Pseudomonas umsongensis CR14 pvdA deletion versus wild type under cadmium: cell metabolites (negative ion mode)

The pvdA gene encodes L-ornithine N5-monooxygenase, which hydroxylates ornithine in the first committed step of pyoverdine siderophore synthesis. Deleting it abolishes pyoverdine production. Wild-type CR14 and the pvdA deletion mutant were each grown for 20 h in sodium succinate medium containing 2.0 mg/L cadmium. Washed, freeze-dried cells were then extracted for untargeted LC-MS in negative ion mode.

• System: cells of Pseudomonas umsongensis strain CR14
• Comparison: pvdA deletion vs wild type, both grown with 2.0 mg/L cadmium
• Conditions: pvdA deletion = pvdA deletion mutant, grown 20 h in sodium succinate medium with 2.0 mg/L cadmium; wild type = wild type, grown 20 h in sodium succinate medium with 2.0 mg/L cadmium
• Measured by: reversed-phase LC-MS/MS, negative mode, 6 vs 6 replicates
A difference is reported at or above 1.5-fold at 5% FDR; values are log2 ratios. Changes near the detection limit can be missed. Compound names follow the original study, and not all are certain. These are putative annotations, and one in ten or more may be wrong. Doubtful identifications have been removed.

Of 60 compounds compared, 14 were higher and 14 lower in “pvdA deletion” than in “wild type”.

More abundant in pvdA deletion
{"metabolite": "NAD+", "log2 fold change": "+2.4", "consistent replicates": "6/6"}
{"metabolite": "dTMP", "log2 fold change": "+1.5", "consistent replicates": "6/6"}
{"metabolite": "Glutamic acid", "log2 fold change": "+1.5", "consistent replicates": "6/6"}
{"metabolite": "gamma-Glu-Leu", "log2 fold change": "+1.5", "consistent replicates": "6/6"}
{"metabolite": "NADP+", "log2 fold change": "+1.3", "consistent replicates": "6/6"}
{"metabolite": "Coenzyme A", "log2 fold change": "+1.3", "consistent replicates": "6/6"}
{"metabolite": "Xanthosine 5'-monophosphate", "log2 fold change": "+1.3", "consistent replicates": "6/6"}
{"metabolite": "Acetyl-CoA", "log2 fold change": "+1.2", "consistent replicates": "6/6"}
{"metabolite": "Dephospho-CoA", "log2 fold change": "+1.1", "consistent replicates": "6/6"}
{"metabolite": "Glycerol 3-phosphate", "log2 fold change": "+0.9", "consistent replicates": "6/6"}
{"metabolite": "Succinic acid", "log2 fold change": "+0.8", "consistent replicates": "6/6"}
{"metabolite": "Tyrosine", "log2 fold change": "+0.7", "consistent replicates": "6/6"}
{"metabolite": "UMP", "log2 fold change": "+0.7", "consistent replicates": "6/6"}
{"metabolite": "8-Amino-7-oxononanoic acid", "log2 fold change": "+0.6", "consistent replicates": "6/6"}

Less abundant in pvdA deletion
{"molecule": "Glu-Leu", "log2 fold change": -2.3, "consistent replicates": "6/6"}
{"molecule": "Fructose 6-phosphate", "log2 fold change": -1.9, "consistent replicates": "6/6"}
{"molecule": "3-Phosphoglyceric acid", "log2 fold change": -1.7, "consistent replicates": "6/6"}
{"molecule": "LPE 16:0", "log2 fold change": -1.1, "consistent replicates": "6/6"}
{"molecule": "N2-Acetylornithine", "log2 fold change": -1.1, "consistent replicates": "6/6"}
{"molecule": "PE 16:1_16:1", "log2 fold change": -1.1, "consistent replicates": "6/6"}
{"molecule": "IMP", "log2 fold change": -1.0, "consistent replicates": "6/6"}
{"molecule": "Phosphoenolpyruvic acid", "log2 fold change": -0.9, "consistent replicates": "6/6"}
{"molecule": "Glyceric acid", "log2 fold change": -0.9, "consistent replicates": "6/6"}
{"molecule": "Phenylpyruvic acid", "log2 fold change": -0.8, "consistent replicates": "6/6"}
{"molecule": "LPE 16:1", "log2 fold change": -0.7, "consistent replicates": "6/6"}
{"molecule": "LPE 18:1", "log2 fold change": -0.7, "consistent replicates": "6/6"}
{"molecule": "Guanosine", "log2 fold change": -0.6, "consistent replicates": "6/6"}
{"molecule": "cGMP", "log2 fold change": -0.6, "consistent replicates": "6/6"}

In the mutant, several cofactors are higher: NAD+ (5.4-fold), NADP+, coenzyme A, acetyl-CoA and dephospho-CoA. Glycolytic intermediates fructose 6-phosphate, 3-phosphoglycerate and phosphoenolpyruvate are lower, as are several lysophosphatidylethanolamines. Because the mutant cannot make a siderophore, some of these differences may reflect its iron supply rather than cadmium handling itself.